Title: Valine (entries 1 to 228 of 685)

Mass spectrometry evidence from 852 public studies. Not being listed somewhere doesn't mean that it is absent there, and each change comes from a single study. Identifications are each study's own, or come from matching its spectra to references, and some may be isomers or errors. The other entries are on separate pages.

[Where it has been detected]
blood plasma (Homo sapiens) — 53 studies
blood serum (Homo sapiens) — 50 studies
blood serum (Mus musculus) — 46 studies
feces (Mus musculus) — 40 studies
feces (Homo sapiens) — 31 studies
liver (Mus musculus) — 24 studies
blood plasma (Mus musculus) — 16 studies
colon contents (Mus musculus) — 14 studies
cecal contents (Mus musculus) — 13 studies
urine (Homo sapiens) — 11 studies
brain (Mus musculus) — 10 studies
blood serum (Rattus norvegicus) — 10 studies
leaf (Arabidopsis thaliana) — 7 studies
cultured cells (Escherichia coli) — 7 studies
blood (Homo sapiens) — 7 studies
heart (Mus musculus) — 7 studies
cultured cells (Staphylococcus aureus) — 6 studies
rumen fluid (Bos taurus) — 5 studies
saliva (Homo sapiens) — 5 studies
bone marrow-derived macrophages (Mus musculus) — 5 studies
colon (Mus musculus) — 5 studies
cultured cells (Saccharomyces cerevisiae) — 5 studies
blood plasma (Bos taurus) — 4 studies
blood serum (Bos taurus) — 4 studies
cecal contents (Gallus gallus) — 4 studies
red blood cells (Homo sapiens) — 4 studies
hippocampus (Mus musculus) — 4 studies
kidney (Mus musculus) — 4 studies
intestinal contents (Mus musculus) — 4 studies
gastrocnemius muscle (Mus musculus) — 4 studies
feces (Rattus norvegicus) — 4 studies
blood serum (Sus scrofa) — 4 studies
root (Arabidopsis thaliana) — 3 studies
milk (Bos taurus) — 3 studies
cultured cells (Chlamydomonas reinhardtii) — 3 studies
HEK293 cells (Homo sapiens) — 3 studies
HepG2 cells (Homo sapiens) — 3 studies
AGS cells (Homo sapiens) — 3 studies
breast milk (Homo sapiens) — 3 studies
cerebral cortex (Mus musculus) — 3 studies
RAW264.7 cells (Mus musculus) — 3 studies
liver (Rattus norvegicus) — 3 studies
cultured cells (Salmonella enterica) — 3 studies
blood plasma (Sus scrofa) — 3 studies
leaf (Arabidopsis thaliana with Pseudomonas syringae) — 2 studies
shoot (Arabidopsis thaliana) — 2 studies
mycelium (Aspergillus fumigatus) — 2 studies
rectal contents (Bos taurus) — 2 studies
cultured cells (Candida glabrata) — 2 studies
rumen fluid (Capra hircus) — 2 studies
seed (Chenopodium quinoa) — 2 studies
cultured cells (Chlorella sp.) — 2 studies
intestinal contents (Cyprinus carpio) — 2 studies
larva (Danio rerio) — 2 studies
head (Drosophila melanogaster) — 2 studies
liver (Eleutheronema tetradactylum) — 2 studies
blood serum (Gallus gallus) — 2 studies
root (Glycine max) — 2 studies
MDA-MB-231 cells (Homo sapiens) — 2 studies
U2OS cells (Homo sapiens) — 2 studies
A549 cells (Homo sapiens) — 2 studies
dried blood spot (Homo sapiens) — 2 studies
HEK293T cells (Homo sapiens) — 2 studies
cerebrospinal fluid (Homo sapiens) — 2 studies
synovial fluid (Homo sapiens) — 2 studies
sputum (Homo sapiens) — 2 studies
Jurkat cells (Homo sapiens) — 2 studies
THP-1 cells (Homo sapiens) — 2 studies
cultured cells (Komagataella phaffii) — 2 studies
intestinal contents (Larimichthys crocea) — 2 studies
promastigotes (Leishmania donovani) — 2 studies
blood plasma (Macaca mulatta with Plasmodium knowlesi) — 2 studies
bone marrow-derived dendritic cells (Mus musculus) — 2 studies
hepatocellular carcinoma (Mus musculus) — 2 studies
immortalized bone marrow-derived macrophages (Mus musculus) — 2 studies
quadriceps muscle (Mus musculus) — 2 studies
embryonic fibroblasts (Mus musculus) — 2 studies
liver (Oncorhynchus mykiss) — 2 studies
seed (Oryza sativa) — 2 studies
grain (Oryza sativa) — 2 studies
blood plasma (Ovis aries) — 2 studies
rumen fluid (Ovis aries) — 2 studies
blood serum (Ovis aries) — 2 studies
longissimus dorsi muscle (Ovis aries) — 2 studies
cultured cells (Pseudomonas aeruginosa) — 2 studies
cultured cells (Pseudomonas putida) — 2 studies
blood plasma (Rattus norvegicus) — 2 studies
cecal content (Rattus norvegicus) — 2 studies
kidney (Rattus norvegicus) — 2 studies
cultured cells (Schizosaccharomyces pombe) — 2 studies
leaf (Solanum lycopersicum) — 2 studies
tuber (Solanum tuberosum) — 2 studies
cultured cells (Streptococcus pneumoniae) — 2 studies
feces (Sus scrofa) — 2 studies
milk (Sus scrofa) — 2 studies
bloodstream form (Trypanosoma brucei) — 2 studies
leaf (Vitis vinifera) — 2 studies
wine (Vitis vinifera) — 2 studies
bark (Acacia mearnsii) — 1 study
cultured cells (Acidithiobacillus ferrooxidans) — 1 study
cultured cells (Acinetobacter baumannii) — 1 study
intestinal contents (Acrossocheilus fasciatus) — 1 study
salivary gland (Aedes aegypti) — 1 study
skin (Ahaetulla prasina) — 1 study
cultured cells (Alexandrium pacificum) — 1 study
leaf (Amaranthus caudatus) — 1 study
seed (Amaranthus caudatus) — 1 study
leaf (Amaranthus cruentus) — 1 study
seed (Amaranthus cruentus) — 1 study
leaf (Amaranthus hypochondriacus) — 1 study
seed (Amaranthus hypochondriacus) — 1 study
jejunal contents (Anas platyrhynchos) — 1 study
feces (Andrias davidianus) — 1 study
whole body (Anopheles coluzzii with Plasmodium falciparum) — 1 study
embryo (Anopheles gambiae) — 1 study
abdomen (Apis mellifera) — 1 study
hindgut (Apis mellifera) — 1 study
liver (Aquarana catesbeiana) — 1 study
leaf (Arabidopsis lyrata) — 1 study
leaf (Arabidopsis thaliana with Botrytis cinerea) — 1 study
whole plant (Arabidopsis thaliana) — 1 study
seedling (Arabidopsis thaliana) — 1 study
cell suspension culture (Arabidopsis thaliana) — 1 study
aerial parts (Arabidopsis thaliana) — 1 study
seed (Arabidopsis thaliana) — 1 study
leaf (Arachis hypogaea) — 1 study
root (Arachis hypogaea) — 1 study
shoot (Arachis hypogaea) — 1 study
conidia (Aspergillus nidulans) — 1 study
fruiting body (Auricularia heimuer) — 1 study
grain (Avena sativa) — 1 study
cultured cells (Bacillus siamensis) — 1 study
cultured cells (Bacteria) — 1 study
taproot (Beta vulgaris) — 1 study
brain (Bombus terrestris) — 1 study
hemolymph (Bombus terrestris) — 1 study
midgut (Bombyx mori) — 1 study
whole organism (Bombyx mori) — 1 study
whole larva (Bombyx mori) — 1 study
rumen fluid (Bos grunniens) — 1 study
milk (Bos grunniens) — 1 study
feces (Bos taurus) — 1 study
jejunal contents (Bos taurus) — 1 study
mammary epithelial cells (Bos taurus) — 1 study
mammary gland (Bos taurus) — 1 study
guard cells (Brassica napus) — 1 study
shoot (Brassica napus) — 1 study
aerial parts (Brassica oleracea with Xanthomonas campestris) — 1 study
root (Brassica rapa) — 1 study
milk (Bubalus bubalis) — 1 study
whole organism (Caenorhabditis elegans) — 1 study
young adult (Caenorhabditis elegans) — 1 study
leaf (Camellia sinensis) — 1 study
tea infusion (Camellia sinensis) — 1 study
milk (Camelus bactrianus) — 1 study
cultured cells (Candida albicans) — 1 study
blood plasma (Canis lupus familiaris) — 1 study
ovary (Canis lupus familiaris) — 1 study
blood serum (Canis lupus familiaris) — 1 study
inflorescence (Cannabis sativa) — 1 study
blood plasma (Capra hircus) — 1 study
skin (Capra hircus) — 1 study
rectal contents (Capra hircus) — 1 study
blood serum (Capra hircus) — 1 study
milk (Capra hircus) — 1 study
feces (Capra hircus) — 1 study
ovary (Capra hircus) — 1 study
uterus (Capra hircus) — 1 study
shoot apical meristem (Carica papaya) — 1 study
cultured cells (Chaetoceros affinis) — 1 study
seed (Chenopodium album) — 1 study
seed (Chenopodium formosanum) — 1 study
cultured cells (Chlorella) — 1 study
cultured cells (Chromochloris zofingiensis) — 1 study
fruit pith (Citrus reticulata) — 1 study
pistil (Clematis) — 1 study
visceral mass (Corbicula fluminea) — 1 study
cultured cells (Coscinodiscus granii) — 1 study
cultured cells (Coscinodiscus granii with Lagenisma coscinodisci) — 1 study
sperm (Crassostrea gigas) — 1 study
needle (Cryptomeria fortunei) — 1 study
leaf (Cucumis sativus) — 1 study
hypocotyl (Cucurbita moschata) — 1 study
root (Cucurbita pepo) — 1 study
hindgut (Cyprinus carpio) — 1 study
hindgut (Cyprinus carpio with Aeromonas hydrophila) — 1 study
mycelium (Cytospora chrysosperma) — 1 study
xylem (Dalbergia odorifera) — 1 study
larva (Danio rerio with Streptococcus pneumoniae) — 1 study
tuber (Dioscorea polystachya) — 1 study
bulbil (Dioscorea polystachya) — 1 study
cultured cells (Ditylum sp.) — 1 study
whole body (Drosophila melanogaster) — 1 study
hemolymph (Drosophila melanogaster) — 1 study
cultured cells (Dunaliella sp.) — 1 study
cultured cells (Edwardsiella tarda) — 1 study
whole organism (Eisenia fetida) — 1 study
brain (Eleutheronema tetradactylum) — 1 study
intestine (Eleutheronema tetradactylum) — 1 study
cultured cells (Emiliania huxleyi) — 1 study
epidermis (Epinephelus fuscoguttatus x Epinephelus lanceolatus) — 1 study
milk (Equus asinus) — 1 study
blood plasma (Equus caballus) — 1 study
milk (Equus caballus) — 1 study
floral nectar (Eriobotrya japonica) — 1 study
honey (Eriobotrya japonica) — 1 study
cultured cells (Euglena gracilis) — 1 study
hemolymph (Euprymna scolopes) — 1 study
blood serum (Felis catus) — 1 study
feces (Felis catus) — 1 study
root (Fragaria x ananassa) — 1 study
fruit (Fragaria × ananassa) — 1 study
lung (Gallus gallus) — 1 study
lung (Gallus gallus with Avian orthoavulavirus 1) — 1 study
blood plasma (Gallus gallus) — 1 study
blood plasma (Gallus gallus with Mycoplasma synoviae) — 1 study
seminal plasma (Gallus gallus) — 1 study
breast muscle (Gallus gallus) — 1 study
cecum (Gallus gallus) — 1 study
feces (Gallus gallus) — 1 study
liver (Gallus gallus) — 1 study
fruit peel (Garcinia mangostana) — 1 study
fruit flesh (Garcinia mangostana) — 1 study
tuber (Gastrodia elata with Heyndrickxia coagulans) — 1 study
cultured cells (Gephyrocapsa oceanica) — 1 study
leaf (Ginkgo biloba) — 1 study
mycelium (Glomerella cingulata) — 1 study
hemolymph (Glossina morsitans morsitans) — 1 study